Title: N-Acetylproline

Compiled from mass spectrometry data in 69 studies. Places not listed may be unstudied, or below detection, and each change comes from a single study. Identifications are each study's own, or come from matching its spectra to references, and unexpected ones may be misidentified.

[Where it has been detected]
- feces (Homo sapiens) — 12 studies
- blood plasma (Homo sapiens) — 9 studies
- feces (Mus musculus) — 7 studies
- blood serum (Mus musculus) — 7 studies
- blood serum (Homo sapiens) — 6 studies
- urine (Homo sapiens) — 5 studies
- cecal contents (Mus musculus) — 2 studies
- grain (Oryza sativa) — 2 studies
- leaf (Amaranthus caudatus) — 1 study
- seed (Amaranthus caudatus) — 1 study
- leaf (Amaranthus cruentus) — 1 study
- seed (Amaranthus cruentus) — 1 study
- leaf (Amaranthus hypochondriacus) — 1 study
- seed (Amaranthus hypochondriacus) — 1 study
- taproot (Beta vulgaris) — 1 study
- rumen fluid (Bos taurus) — 1 study
- root (Brassica rapa) — 1 study
- rumen fluid (Capra hircus) — 1 study
- feces (Felis catus) — 1 study
- cecal contents (Gallus gallus) — 1 study
- jejunal contents (Gallus gallus) — 1 study
- saliva (Homo sapiens) — 1 study
- skin (Homo sapiens) — 1 study
- cerebrospinal fluid (Homo sapiens) — 1 study
- seed (Medicago truncatula) — 1 study
- feces (Mus musculus with Romboutsia ilealis) — 1 study
- intestinal contents (Mus musculus) — 1 study
- blood plasma (Mus musculus) — 1 study
- colonic contents (Mus musculus) — 1 study
- liver (Mus musculus) — 1 study
- fetal serum (Mus musculus) — 1 study
- colonic contents (Ovis aries) — 1 study
- feces (Ovis aries) — 1 study
- cecal content (Rattus norvegicus) — 1 study
- blood serum (Rattus norvegicus) — 1 study
- blood serum (Sus scrofa) — 1 study
- leaf (Vitis vinifera) — 1 study

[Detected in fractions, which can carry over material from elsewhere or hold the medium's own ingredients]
- cultured cells, culture medium (Gardnerella vaginalis) — 1 study
- Ect1/E6E7 cells, culture medium (Homo sapiens) — 1 study
- Ect1/E6E7 cells, culture medium (Homo sapiens with Gardnerella vaginalis) — 1 study
- Ect1/E6E7 cells, culture medium (Homo sapiens with Lactobacillus crispatus) — 1 study
- End1/E6E7 cells, culture medium (Homo sapiens with Lactobacillus crispatus) — 1 study
- cultured cells, culture medium (Lactobacillus crispatus) — 1 study

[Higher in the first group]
- venous blood serum of healthy adult men; after maximal exercise vs at rest, endurance athletes: 1.5× (n=11)
- venous blood serum of healthy adult men; after maximal exercise vs at rest, natural bodybuilders: 1.7× (n=9)
- venous blood serum of healthy adult men; after maximal exercise vs at rest, sprinters: 1.7× (n=8)
- blood serum of 7-week-old female C57BL/6 mice; Charles River (hyperparasitemia-susceptible) vs Jackson (resistant) vendor mice: 4.8× (n=6)

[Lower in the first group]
- blood serum of adult male C57BL/6J mice; high-fat diet vs standard diet, wild type: 2.6× (n=4)
- blood serum of adult male C57BL/6J mice; high-fat diet vs standard diet, NQO1 transgenic: 2.7× (n=5)
- feces of adult C57BL/6J mice; DSS-induced colitis vs untreated control: 6× (n=8)
- urine (spot and 24-h) of adults in an inpatient feeding trial; ultra-processed diet vs unprocessed diet (2 weeks each, crossover): 2.3× (n=20)